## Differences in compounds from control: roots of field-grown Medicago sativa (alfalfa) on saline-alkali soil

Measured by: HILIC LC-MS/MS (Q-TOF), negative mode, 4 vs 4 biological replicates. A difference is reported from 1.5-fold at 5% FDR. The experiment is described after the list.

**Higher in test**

| compound | fold | same direction in |
| --- | --- | --- |
| Stachyose | 27-fold | 4/4 |
| Medicagenic acid + O-HexA, O-Pen-dHex-Pen | 4.9-fold | 4/4 |
| MGMG 18:2 | 2.9-fold | 4/4 |
| Pantothenic acid | 2.7-fold | 4/4 |
| DGMG 18:3 | 2.6-fold | 4/4 |
| Ferulic acid | 2.5-fold | 4/4 |
| Indole-3-acetic acid | 2.2-fold | 4/4 |
| Tyrosine | 2-fold | 4/4 |
| PG 34:3 | 1.9-fold | 4/4 |
| Soyasaponin I | 1.8-fold | 4/4 |
| LPC 18:3 | 1.7-fold | 4/4 |
| Medicagenic acid malonylhexoside | 1.6-fold | 4/4 |

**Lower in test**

| metabolite | fold | same direction in |
| --- | --- | --- |
| 9-HODE | 10-fold | 4/4 |
| 7,4'-Dihydroxyflavone | 8.3-fold | 4/4 |
| FA 18:2;O | 6-fold | 4/4 |
| Bayogenin | 6-fold | 4/4 |
| 13-HOTrE | 4.4-fold | 4/4 |
| Abscisic acid | 4.3-fold | 4/4 |
| 9-HOTrE | 3.9-fold | 4/4 |
| LPE 16:0 | 3.8-fold | 4/4 |
| FA 18:1;O3 | 3.3-fold | 4/4 |
| 9,10-DiHOME | 3.2-fold | 4/4 |
| LPE 18:1 | 3.1-fold | 4/4 |
| Glutamine | 2.8-fold | 4/4 |
| LPC 18:1 | 2.7-fold | 4/4 |
| Liquiritigenin | 2.5-fold | 4/4 |
| Cinnamic acid | 2.5-fold | 4/4 |
| Medicagenic acid glucuronide | 2.1-fold | 4/4 |
| Malic acid | 2.1-fold | 4/4 |
| Isoliquiritin | 2.1-fold | 4/4 |
| Nicotinic acid | 2-fold | 4/4 |
| Glutamic acid | 1.9-fold | 4/4 |
| 12,13-DiHOME | 1.9-fold | 4/4 |

The comparison: October (5 °C soil, cold acclimation) vs September (20 °C soil), cv. Blue Moon. Roots of the cultivar Blue Moon were sampled from a saline-alkali field in October, with the soil at 5 °C, and compared with roots taken in September at 20 °C. In temperate perennials the autumn cooling period is when cold acclimation takes place. Blue Moon is non-fall-dormant, so it keeps growing into autumn and is less prepared for winter. Metabolites were measured by untargeted HILIC LC-MS in negative ion mode.

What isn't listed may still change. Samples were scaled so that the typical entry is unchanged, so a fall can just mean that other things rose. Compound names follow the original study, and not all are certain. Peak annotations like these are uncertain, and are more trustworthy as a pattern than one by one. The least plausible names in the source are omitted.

The raffinose-family sugar stachyose shows by far the largest rise. Such oligosaccharides typically accumulate in overwintering roots during cold acclimation. Several oxylipins (9-HODE, HOTrEs, DiHOMEs) and abscisic acid fall. The two dates also differ in day length, plant development and time since the August mowing, not only in temperature.